Plasma metabolite levels in sibling donors and in stem cell transplant recipients grouped by operational tolerance

Plasma was sampled from healthy HLA-identical sibling donors and from their recipients one to two years after allogeneic haematopoietic stem cell transplantation. Primary tolerant recipients never developed graft-versus-host disease (GvHD) and were off immunosuppression. Secondary tolerant recipients had GvHD that resolved and had stopped immunosuppression. Non-tolerant recipients still had active GvHD and were taking immunosuppressive drugs.

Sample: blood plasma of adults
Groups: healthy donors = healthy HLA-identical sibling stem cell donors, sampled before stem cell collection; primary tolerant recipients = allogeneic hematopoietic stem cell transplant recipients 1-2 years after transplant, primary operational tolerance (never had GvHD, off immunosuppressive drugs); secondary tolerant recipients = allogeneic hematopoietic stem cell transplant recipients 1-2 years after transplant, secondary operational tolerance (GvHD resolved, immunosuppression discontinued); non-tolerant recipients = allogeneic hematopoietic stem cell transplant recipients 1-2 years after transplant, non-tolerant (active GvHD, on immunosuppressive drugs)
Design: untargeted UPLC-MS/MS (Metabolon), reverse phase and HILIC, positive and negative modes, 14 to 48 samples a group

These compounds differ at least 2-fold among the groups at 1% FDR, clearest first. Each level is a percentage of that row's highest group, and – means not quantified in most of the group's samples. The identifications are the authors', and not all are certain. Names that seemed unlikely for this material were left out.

Compound	healthy donors	primary tolerant recipients	secondary tolerant recipients	non-tolerant recipients
Quinolinic acid	20	38	36	100
Cysteine-glutathione disulfide	100	34	43	17
Galactosylhydroxylysine	34	64	78	100
gamma-Glu-Cit	100	57	62	35
Dehydroepiandrosterone sulfate	100	81	40	21
Kynurenine	46	69	66	100
Cer 18:1;O2/18:0	40	44	67	100
Epiandrosterone sulfate	100	51	43	22
Glucuronic acid	43	61	71	100
Pregnenediol sulfate	100	74	53	31
Cer 35:1;O2	35	52	67	100
Androstenediol (3beta,17beta) monosulfate	100	82	50	26
5alpha-Pregnan-3beta,20alpha-diol sulfate	100	49	31	38
Cinnamoylglycine	100	22	42	28
Cer 18:2;O2/18:0	45	43	74	100
MG 18:2	35	47	65	100
CAR 8:0;DC	25	33	29	100
Imidazolepropionic acid	32	71	46	100
N-Methylpipecolic acid	41	51	76	100
4-Hydroxyhippuric acid	39	61	100	83
gamma-Glu-Met	100	67	79	48
Taurochenodeoxycholic acid	43	88	79	100
Lanthionine	43	89	74	100

Adrenal-derived steroid sulfates, such as dehydroepiandrosterone sulfate, epiandrosterone sulfate and androstenediol monosulfate, are highest in donors and lowest in non-tolerant recipients. This ordering may partly reflect glucocorticoid treatment, which suppresses adrenal androgen output. Quinolinic acid and kynurenine peak in non-tolerant recipients, as do several compounds that accumulate with reduced kidney function, such as galactosylhydroxylysine and lanthionine, so ongoing immunosuppressive therapy and inflammation are likely contributors.